**Shoot polar metabolites of Lotus filicaulis under gradual NaCl stress**

Lotus filicaulis is a wild diploid relative of Lotus japonicus. Plants were grown in soil with nutrient solution, and from day 8 the solution's NaCl was increased in steps to 150 mM, while controls had no added salt. Shoots made up of leaves, petioles and stems were collected at 32 days, and their polar fraction was analysed by GC-MS.

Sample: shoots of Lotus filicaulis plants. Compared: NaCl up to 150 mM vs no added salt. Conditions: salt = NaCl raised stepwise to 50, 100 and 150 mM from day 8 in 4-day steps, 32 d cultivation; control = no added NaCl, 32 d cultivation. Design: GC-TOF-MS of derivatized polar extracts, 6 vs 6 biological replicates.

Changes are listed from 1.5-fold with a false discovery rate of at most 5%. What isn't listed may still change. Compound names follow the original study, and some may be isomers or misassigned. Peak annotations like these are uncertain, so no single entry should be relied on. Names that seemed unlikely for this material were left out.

Of 47 compounds compared, 13 were higher and 9 lower in “salt” than in “control”.

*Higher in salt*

| compound | fold change | consistent replicates |
| --- | --- | --- |
| Proline | 17× | 6/6 |
| Asparagine | 6× | 6/6 |
| Serine | 4.4× | 6/6 |
| Dehydroascorbic acid | 4.4× | 6/6 |
| Raffinose | 4.4× | 5/6 |
| Trehalose | 2.9× | 6/6 |
| Glutamic acid | 2.6× | 6/6 |
| 4-O-Methyl-myo-inositol | 2.5× | 6/6 |
| Fructose | 2.4× | 6/6 |
| Glucose | 2× | 6/6 |
| Gluconolactone | 2× | 6/6 |
| Threonine | 1.8× | 6/6 |
| Caffeic acid | 1.5× | 6/6 |

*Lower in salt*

| compound | fold change | consistent replicates |
| --- | --- | --- |
| Erythronic acid | 3.3× | 6/6 |
| Threonic acid | 2.7× | 6/6 |
| Malonic acid | 2.4× | 6/6 |
| 2-Isopropylmalic acid | 1.8× | 6/6 |
| Citramalic acid | 1.8× | 6/6 |
| Spermidine | 1.7× | 3/3 |
| Fumaric acid | 1.7× | 6/6 |
| beta-Alanine | 1.7× | 6/6 |
| Erythronolactone | 1.6× | 6/6 |

Proline increases most, about seventeenfold, followed by asparagine, serine and raffinose, so amino acids and soluble sugars together dominate the increases. Threonic and erythronic acid, which arise from ascorbate breakdown, decrease.